== Aminobutyric acid ==

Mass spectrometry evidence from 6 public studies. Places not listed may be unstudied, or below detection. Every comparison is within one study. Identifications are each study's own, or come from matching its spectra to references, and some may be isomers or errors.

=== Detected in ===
* blood serum (Homo sapiens)  2 studies
* fruit pith (Citrus reticulata)  1 study
* urine (Homo sapiens)  1 study
* lung (Homo sapiens)  1 study
* liver (Rattus norvegicus)  1 study